Title: Metabolites in the gut of 30-day-old Drosophila melanogaster fed BY4743 yeast (negative-mode LC-MS)

Guts were dissected from adult Oregon K fruit flies that had been fed the diploid reference yeast strain BY4743 and reached 30 days of age. Metabolites were extracted and profiled by untargeted reversed-phase LC-MS in negative ion mode. This diet serves as the control for flies fed yeast strains carrying aging-associated gene deletions.

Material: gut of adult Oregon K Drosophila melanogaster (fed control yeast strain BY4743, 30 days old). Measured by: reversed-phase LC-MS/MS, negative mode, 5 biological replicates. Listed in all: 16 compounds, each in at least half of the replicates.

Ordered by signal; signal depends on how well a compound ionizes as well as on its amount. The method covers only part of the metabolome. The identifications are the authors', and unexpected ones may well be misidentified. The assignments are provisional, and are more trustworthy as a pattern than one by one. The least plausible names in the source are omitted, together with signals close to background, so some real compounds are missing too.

Palmitic acid; Stearic acid; Vaccenic acid; Linoleic acid; Palmitoleic acid; Myristic acid; Lauric acid; Isoleucine; PE 34:1; Heptadecanoic acid; PE 36:3; Arachidic acid; Guanosine; PE 36:2; Behenic acid; Urocanic acid.

Saturated and unsaturated free fatty acids dominate, with palmitic and stearic acids highest, followed by a few phosphatidylethanolamines. The dissected gut likely still holds ingested yeast, so some of these metabolites may come from the diet rather than from fly tissue.